## Glycerophosphoserine

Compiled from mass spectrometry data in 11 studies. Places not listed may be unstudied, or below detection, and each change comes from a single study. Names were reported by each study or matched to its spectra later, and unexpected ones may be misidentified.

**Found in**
- blood serum (Mus musculus)	2 studies
- liver (Mus musculus)	2 studies
- Ramos cells (Homo sapiens)	1 study
- feces (Homo sapiens)	1 study
- urine (Homo sapiens)	1 study
- seed (Medicago truncatula)	1 study
- lens fiber cells (Mus musculus)	1 study
- epididymal white adipose tissue (Mus musculus)	1 study
- visceral white adipose tissue (Mus musculus)	1 study
- embryonic stem cells (Mus musculus)	1 study
- cecal content (Rattus norvegicus)	1 study
- blood serum (Rattus norvegicus)	1 study
- heart (Sus scrofa)	1 study